Metabolites of a tylosin-selected macrolide-resistant Streptococcus suis strain compared with its sensitive parent

Streptococcus suis is a pig pathogen that also infects people, and macrolide resistance in it is widespread. A resistant derivative of strain ATCC 700794 was obtained by growing the strain for a long time under increasing tylosin, a macrolide that binds the 50S ribosomal subunit and blocks protein synthesis. Both the resistant derivative and its sensitive parent were grown in Todd-Hewitt broth to exponential phase. The cells were then washed, extracted and profiled by HILIC LC-MS in negative ion mode.

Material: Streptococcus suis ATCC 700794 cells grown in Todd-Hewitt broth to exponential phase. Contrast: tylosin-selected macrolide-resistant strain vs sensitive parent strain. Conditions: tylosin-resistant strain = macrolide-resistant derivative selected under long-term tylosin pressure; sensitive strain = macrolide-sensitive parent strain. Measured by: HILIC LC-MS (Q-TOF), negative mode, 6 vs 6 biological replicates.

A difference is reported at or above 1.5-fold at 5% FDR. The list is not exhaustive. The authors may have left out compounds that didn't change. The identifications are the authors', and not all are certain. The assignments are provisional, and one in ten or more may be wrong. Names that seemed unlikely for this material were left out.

Of 53 compounds compared, 24 were higher and 25 lower in “tylosin-resistant strain” than in “sensitive strain”.

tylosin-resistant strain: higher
* PG 16:0_18:1 — 76x, 6/6 agree
* N-Acetylaspartic acid — 40x, 6/6 agree
* N-Acetylglutamine — 26x, 6/6 agree
* UDP-N-acetylmuramic acid — 20x, 6/6 agree
* Oleic acid — 17x, 6/6 agree
* N-Acetylglutamic acid — 14x, 6/6 agree
* 2-Keto-3-deoxygluconic acid — 12x, 6/6 agree
* O-Phosphohomoserine — 10x, 6/6 agree
* Palmitoleic acid — 6x, 6/6 agree
* 2-Phosphoglyceric acid — 5.6x, 6/6 agree
* N-Acetylmethionine — 4.5x, 5/6 agree
* Phosphoenolpyruvic acid — 4.4x, 6/6 agree
* Succinic acid — 4.1x, 6/6 agree
* NAD+ — 3.2x, 6/6 agree
* UDP-N-acetylglucosamine — 3.2x, 6/6 agree
* FA 20:1 — 3x, 6/6 agree
* Acetoacetic acid — 2.9x, 6/6 agree
* Glutamic acid — 2.5x, 6/6 agree
* Glyceric acid — 2.4x, 6/6 agree
* Glutamine — 1.9x, 6/6 agree
* 5'-Methylthioadenosine — 1.8x, 6/6 agree
* AMP — 1.8x, 6/6 agree
* 2,3-Dihydroxyisovaleric acid — 1.7x, 5/6 agree
* Palmitic acid — 1.6x, 6/6 agree

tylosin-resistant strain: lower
* Fucose 1-phosphate — 8.7x, 6/6 agree
* Sucrose — 6.1x, 6/6 agree
* Xanthosine — 5.8x, 6/6 agree
* Glucose 6-phosphate — 4.1x, 6/6 agree
* N2-Acetylornithine — 4.1x, 6/6 agree
* Ribose 5-phosphate — 4x, 6/6 agree
* Deoxyguanosine — 3.8x, 6/6 agree
* Deoxyuridine — 3.8x, 6/6 agree
* myo-Inositol — 3.3x, 6/6 agree
* Xanthosine 5'-monophosphate — 3.3x, 6/6 agree
* Lauric acid — 2.7x, 6/6 agree
* Guanosine — 2.7x, 6/6 agree
* 5-Methyluridine — 2.6x, 6/6 agree
* Tryptophan — 2.6x, 6/6 agree
* Deoxyinosine — 2.4x, 6/6 agree
* Histidine — 2.3x, 6/6 agree
* Fructose 1,6-bisphosphate — 2.3x, 6/6 agree
* Tyrosine — 2.2x, 6/6 agree
* Serine — 2.2x, 6/6 agree
* Uridine — 2x, 6/6 agree
* dTMP — 1.9x, 6/6 agree
* Inosine — 1.7x, 6/6 agree
* Phenylalanine — 1.6x, 6/6 agree
* UMP — 1.6x, 5/6 agree
* Leucine — 1.5x, 6/6 agree

The resistant strain carries more of several N-acetylated amino acids (N-acetylaspartate, N-acetylglutamine, N-acetylglutamate), of the peptidoglycan precursors UDP-N-acetylmuramic acid and UDP-N-acetylglucosamine, and of membrane lipids such as PG 16:0_18:1, oleic and palmitoleic acid. It has less of many nucleosides (guanosine, xanthosine, deoxyguanosine, uridine), aromatic amino acids and serine. The resistant strain is a single lineage selected over many passages, so some differences may reflect changes accumulated during selection rather than resistance itself.